Vanillin

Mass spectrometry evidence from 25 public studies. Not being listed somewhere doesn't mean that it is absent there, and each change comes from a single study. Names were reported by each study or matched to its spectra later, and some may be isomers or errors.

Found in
• rhizosphere soil (microbial community with Salix matsudana)	2 studies
• bark (Acacia mearnsii)	1 study
• leaf (Amaranthus caudatus)	1 study
• leaf (Amaranthus cruentus)	1 study
• leaf (Amaranthus hypochondriacus)	1 study
• taproot (Beta vulgaris)	1 study
• whole plant (Cremastra appendiculata)	1 study
• feces (Felis catus)	1 study
• leaf (Galium mollugo)	1 study
• fine root (Galium mollugo)	1 study
• bronchial epithelial lining fluid (Homo sapiens)	1 study
• feces (Homo sapiens)	1 study
• fine root (Knautia arvensis)	1 study
• fine root (Lotus corniculatus)	1 study
• leaf (Nicotiana tabacum)	1 study
• grain (Oryza sativa)	1 study
• leaf (Piper sarmentosum)	1 study
• root (Piper sarmentosum)	1 study
• stem (Piper sarmentosum)	1 study
• leaf (Plantago lanceolata)	1 study
• leaf (Plantago media)	1 study
• fine root (Plantago media)	1 study
• fine root (Ranunculus acris)	1 study
• shoot (Secale cereale)	1 study
• ear (Triticum aestivum)	1 study
• grain (Triticum aestivum)	1 study
• cane (Vitis vinifera)	1 study
• wine (Vitis vinifera with Saccharomyces cerevisiae)	1 study
• compost (microbial community with Agaricus bisporus)	1 study
• supragingival dental plaque (microbial community with Homo sapiens)	1 study
• rhizosphere soil (microbial community with Arachis hypogaea)	1 study

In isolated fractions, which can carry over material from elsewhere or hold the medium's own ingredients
• cell suspension culture, soluble fraction (Arabidopsis thaliana)	1 study
• flower, culture medium (Dendrobium officinale)	1 study
• root exudate (Haloxylon ammodendron)	1 study
• root, root exudate (Prunus persica)	1 study

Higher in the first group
• taproots of greenhouse-grown sugarbeet (Beta vulgaris) plants | 120 d storage at 12 °C vs at harvest | 2.7-fold (n=6)

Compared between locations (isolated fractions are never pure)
• Galium mollugo | leaf vs fine root | 2.6-fold higher (n=17)
• Knautia arvensis | leaf vs fine root | 2.9-fold lower (n=24)
• Plantago lanceolata | leaf vs fine root | 6.2-fold higher (n=34)